TG 14:0_18:2_22:6

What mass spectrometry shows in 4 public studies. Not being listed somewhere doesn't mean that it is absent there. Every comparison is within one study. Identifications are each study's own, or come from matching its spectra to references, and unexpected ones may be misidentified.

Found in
• kidney marrow (Danio rerio): 1 study
• cultured cells (Emiliania huxleyi): 1 study
• cultured cells (Emiliania huxleyi with Emiliania huxleyi virus): 1 study
• blood plasma (Homo sapiens): 1 study
• liver (Mus musculus): 1 study